Title: Glucosamine

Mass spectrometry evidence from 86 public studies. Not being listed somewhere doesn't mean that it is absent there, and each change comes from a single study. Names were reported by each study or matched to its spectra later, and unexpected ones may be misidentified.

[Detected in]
feces (Mus musculus) | 13 studies
feces (Homo sapiens) | 6 studies
cecal contents (Mus musculus) | 6 studies
liver (Mus musculus) | 4 studies
feces (Rattus norvegicus) | 4 studies
blood (Homo sapiens) | 3 studies
blood plasma (Homo sapiens) | 3 studies
red blood cells (Homo sapiens) | 3 studies
cultured cells (Staphylococcus aureus) | 3 studies
cecal contents (Gallus gallus) | 2 studies
saliva (Homo sapiens) | 2 studies
blood plasma (Mus musculus) | 2 studies
cultured cells (Schizosaccharomyces pombe) | 2 studies
mycelium (Aspergillus fumigatus) | 1 study
hemolymph (Bombus terrestris) | 1 study
jejunum (Bos grunniens) | 1 study
jejunum (Bos grunniens with Escherichia coli) | 1 study
jejunum (Bos grunniens with Escherichia coli with Pediococcus pentosaceus) | 1 study
feces (Bos taurus) | 1 study
rumen fluid (Bos taurus) | 1 study
cultured cells (Candida glabrata) | 1 study
rectal contents (Capra hircus) | 1 study
feces (Capra hircus) | 1 study
mycelium (Cytospora chrysosperma) | 1 study
larva (Danio rerio) | 1 study
carcass (Drosophila melanogaster) | 1 study
cultured cells (Gephyrocapsa oceanica) | 1 study
blood serum (Homo sapiens) | 1 study
CD14+ monocytes (Homo sapiens) | 1 study
A2780/DDP cells (Homo sapiens) | 1 study
urine (Homo sapiens) | 1 study
SCC13 cells (Homo sapiens) | 1 study
ciPTEC-14.4 cells (Homo sapiens) | 1 study
ascending aorta (Homo sapiens) | 1 study
cultured cells (Klebsiella pneumoniae) | 1 study
blood (Mus musculus) | 1 study
bone marrow-derived dendritic cells (Mus musculus) | 1 study
intestinal contents (Mus musculus) | 1 study
feces (Mus musculus with Saccharomyces boulardii) | 1 study
colonic contents (Mus musculus) | 1 study
small intestinal content (Mus musculus) | 1 study
peritoneal macrophages (Mus musculus) | 1 study
seed (Oryza sativa) | 1 study
feces (Ovis aries) | 1 study
feces (Panthera tigris altaica) | 1 study
mycelium (Penicillium italicum) | 1 study
cultured cells (Pseudomonas umsongensis) | 1 study
esophagus (Rattus norvegicus) | 1 study
cultured cells (Streptomyces ambofaciens) | 1 study
larva (Thitarodes xiaojinensis with Ophiocordyceps sinensis) | 1 study
mycelium (Verticillium dahliae) | 1 study
rhizosphere (microbial community with Nicotiana tabacum) | 1 study
hindgut (microbial community with Bombus terrestris) | 1 study

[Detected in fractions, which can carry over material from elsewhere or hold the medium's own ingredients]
third-stage larva, culture medium (Anisakis pegreffii) | 1 study
duodenum, mucus (Camelus bactrianus) | 1 study
jejunum, mucus (Camelus bactrianus) | 1 study
ileum, mucus (Camelus bactrianus) | 1 study
cultured cells, culture medium (Enterococcus faecium) | 1 study
red blood cells, erythrocytes (Homo sapiens) | 1 study
cultured cells, culture medium (Lacticaseibacillus rhamnosus) | 1 study
cultured cells, culture medium (Rhizopus microsporus) | 1 study
seawater, dissolved fraction (microbial community) | 1 study

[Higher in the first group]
LPS-stimulated bone marrow-derived dendritic cells of mice; creatine transporter knockout vs wild type, both LPS-stimulated in complete medium: 1.6-fold (n=3)
cecal contents of C57 mice; DSS-induced colitis vs healthy control: 2.6-fold (n=8)
cecal contents of female C57BL/6N mice; Lactobacillus xujianguonis HT111-2 vs no treatment, both with DSS colitis: 5.8-fold (n=6)
cecal contents of female C57BL/6N mice; Lactobacillus xujianguonis 06-2 vs no treatment, both with DSS colitis: 4.3-fold (n=6)
cells of Pseudomonas umsongensis strain CR14; pvdA deletion vs wild type, both grown with 2.0 mg/L cadmium: 2.9-fold (n=6)
Candida glabrata cells cultured in DMEM for 3 h; 1 mM L-asparagine vs unsupplemented, both ASN2 deletion: quantified only in ΔASN2 + asparagine (n=6)
feces of gnotobiotic C57BL/6J mice; bacterial colonization vs germ-free, at 9 weeks: 2.2-fold (n=4)
feces of gnotobiotic C57BL/6J mice; bacteria plus yeast colonization vs germ-free, at 9 weeks: 2.3-fold (n=4)
feces of gnotobiotic C57BL/6J mice; bacteria plus yeasts vs yeasts alone, at 4 weeks: 1.8-fold (n=3)
developing grains of field-grown Oryza sativa; 14 vs 10 days after flowering, cultivar Nongken 58: 5-fold (n=4)
developing grains of field-grown Oryza sativa; 28 vs 14 days after flowering, cultivar Qingfengai: 1.9-fold (n=4)

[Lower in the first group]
cisplatin-resistant human A2780/DDP ovarian cancer cells; cisplatin (10 µM, 24 h) vs control: 4.6-fold (n=3)
surgically resected human ascending aorta tissue; thoracic aortic aneurysm vs non-diseased aorta: 11-fold (n=21)
Candida glabrata cells cultured in DMEM for 3 h; ASN2 deletion vs wild type: quantified only in wild type (n=6)
stool of human infants vs stool of postpartum mothers; infants vs their mothers, 3 months postpartum: 5.6-fold (n=41)